PI 18:1_22:6

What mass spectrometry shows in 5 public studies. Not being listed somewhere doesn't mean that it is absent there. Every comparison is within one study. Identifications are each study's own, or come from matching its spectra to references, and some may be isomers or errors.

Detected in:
  heart (Mus musculus) [1 study]
  milk (Mus musculus) [1 study]
  skeletal muscle satellite cells (Ovis aries) [1 study]

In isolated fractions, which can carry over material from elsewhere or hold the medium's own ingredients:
  brain, synaptic junctions (Mus musculus) [1 study]

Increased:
  SV40 large T-immortalized mouse embryonic fibroblasts; TOFA (8 h) vs DMSO: 2.1× (n=3)
  SV40 large T-immortalized mouse embryonic fibroblasts; TOFA plus erastin vs erastin alone (8 h): 2.2× (n=3)